Leaf metabolites in Nicotiana benthamiana expressing cotton GhJAZ24 compared with wild type (positive mode)

Untreated Nicotiana benthamiana plants constitutively expressing the cotton JAZ gene GhJAZ24 from the 35S promoter were compared with wild-type plants by untargeted positive-mode LC-MS/MS of leaf extracts. JAZ proteins usually act as repressors in jasmonate signalling, which controls many herbivore defences, including the synthesis of phenylpropanoid-derived compounds. Unexpectedly, the study reports that GhJAZ24 enhances resistance to Spodoptera frugiperda.

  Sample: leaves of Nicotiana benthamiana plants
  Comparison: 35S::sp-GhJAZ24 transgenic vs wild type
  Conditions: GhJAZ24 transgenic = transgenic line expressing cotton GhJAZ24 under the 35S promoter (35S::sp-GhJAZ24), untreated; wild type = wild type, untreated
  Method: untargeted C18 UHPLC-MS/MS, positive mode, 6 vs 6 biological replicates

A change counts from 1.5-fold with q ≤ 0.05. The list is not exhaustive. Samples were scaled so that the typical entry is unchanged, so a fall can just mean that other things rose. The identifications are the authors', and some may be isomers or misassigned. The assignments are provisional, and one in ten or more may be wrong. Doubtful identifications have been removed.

Of 51 compounds compared, 3 were higher and 4 lower in “GhJAZ24 transgenic” than in “wild type”.

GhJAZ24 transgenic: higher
  N-Acetylglutamic acid | 3×, 5/6 agree, q=0.04
  Guanine | 2×, 6/6 agree, q=0.02
  Quinic acid | 1.9×, 6/6 agree, q=0.02

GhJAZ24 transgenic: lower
  N-Feruloyltyramine | 6×, 6/6 agree, q=0.008
  Tryptophan | 4×, 6/6 agree, q=0.01
  Feruloylspermidine | 2.5×, 6/6 agree, q=0.02
  LPE 16:0 | 1.6×, 6/6 agree, q=0.01

Two hydroxycinnamic acid amides, N-feruloyltyramine (6-fold) and feruloylspermidine, are lower in the transgenic leaves, as is tryptophan (4-fold). N-acetylglutamic acid, guanine and quinic acid are modestly higher.